## Metabolites detected in Escherichia coli cells with or without chloroquine phosphate exposure (positive-mode LC-MS)

Chloroquine phosphate, a drug used widely early in the COVID-19 pandemic, leaves residues in aquatic environments. In this study, Escherichia coli DH5α cells carrying the RP4 plasmid were cultured with or without the drug, and whole-cell extracts were surveyed by untargeted reversed-phase LC-MS in positive ion mode. The list pools all conditions and gives names only, without amounts.

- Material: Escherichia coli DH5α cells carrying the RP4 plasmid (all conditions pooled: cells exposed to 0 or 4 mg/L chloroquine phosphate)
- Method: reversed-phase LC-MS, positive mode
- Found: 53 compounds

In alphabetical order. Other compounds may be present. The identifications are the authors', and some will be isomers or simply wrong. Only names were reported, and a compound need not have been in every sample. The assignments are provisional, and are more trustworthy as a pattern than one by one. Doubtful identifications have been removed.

- 2-Methylthio-N6-isopentenyladenosine
- 5'-Methylthioadenosine
- Ala-Glu
- Ala-Leu
- Ala-Val
- AMP
- Cytidine
- Deoxyadenosine
- FMN
- GABA
- gamma-Glu-Cys
- Glu-Ile
- Glu-Leu
- Glu-Phe
- Glu-Val
- Glucose 1-phosphate
- Glutamic acid
- Glutathione
- Guanine
- Histidine
- LPE 14:0
- LPE 16:0
- LPE 18:1
- Lys-Asn
- Lys-Leu
- Lys-Val
- Lysine
- Met-Pro
- Methionine
- N-Acetylmuramic acid
- N-Acetylputrescine
- N2-Succinylarginine
- NAD+
- Nicotinamide
- Nicotinic acid
- Pantothenic acid
- Phosphoenolpyruvic acid
- Pro-Ala
- Pro-Leu
- Pro-Val
- Putrescine
- Pyridoxal 5'-phosphate
- Riboflavin
- Ribose 5-phosphate
- Ser-Glu
- Ser-Leu
- Ser-Thr
- Ser-Val
- Spermidine
- Uracil
- Val-Glu
- Val-Leu
- Xanthosine

Many of the identifications are dipeptides, which likely come from protein turnover or from peptides in the growth medium. Polyamines (putrescine, spermidine, N-acetylputrescine) and N2-succinylarginine, an intermediate of the arginine succinyltransferase pathway, are typical of E. coli nitrogen metabolism. The tRNA modified nucleoside 2-methylthio-N6-isopentenyladenosine is a known E. coli tRNA component.